Metabolites detected in unstimulated mouse RAW 264.7 macrophages (HILIC, negative ion mode)

RAW 264.7 is a mouse macrophage cell line widely used to study innate immune responses. These cells were grown in standard serum-containing medium and given vehicle only for 24 hours, serving as the resting baseline for a lipopolysaccharide experiment. Polar metabolites were extracted and profiled by untargeted hydrophilic-interaction LC-MS in negative ion mode, so carboxylic acids and phosphorylated compounds are favoured.

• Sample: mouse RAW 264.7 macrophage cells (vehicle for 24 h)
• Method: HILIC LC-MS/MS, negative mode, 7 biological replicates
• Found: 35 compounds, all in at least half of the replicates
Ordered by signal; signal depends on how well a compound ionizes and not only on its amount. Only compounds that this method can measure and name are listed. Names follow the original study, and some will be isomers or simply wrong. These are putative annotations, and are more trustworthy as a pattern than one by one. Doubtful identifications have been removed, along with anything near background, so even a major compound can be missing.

• Arachidonic acid
• UDP-N-acetylglucosamine
• AMP
• Glutathione disulfide
• Pantothenic acid
• Linoleic acid
• Taurine
• Thymidine
• Malic acid
• Glutathione
• Threonine
• Proline
• Itaconic acid
• CMP-N-acetylneuraminic acid
• Glutamine
• Inosine
• NAD+
• Glycerol 1-phosphate
• Adenine
• 5'-Methylthioadenosine
• UDP-glucuronic acid
• NADP+
• Adenylosuccinic acid
• S-Adenosylhomocysteine
• LPC 18:0
• Asparagine
• CDP-choline
• Carbamoylaspartic acid or N-Acetylneuraminic acid
• 4-Hydroxyproline
• Serine
• Glutamic acid
• Citrulline
• 2-Oxoglutaric acid
• Deoxyinosine
• Uridine

Free polyunsaturated fatty acids (arachidonic and linoleic acid), the nucleotide sugar UDP-N-acetylglucosamine, AMP and oxidized glutathione lead the list. Because negative-mode ionization efficiency differs widely between compounds, intensities rank signal rather than true abundance. Pantothenic acid is also a culture-medium ingredient, so part of its signal may come from the medium.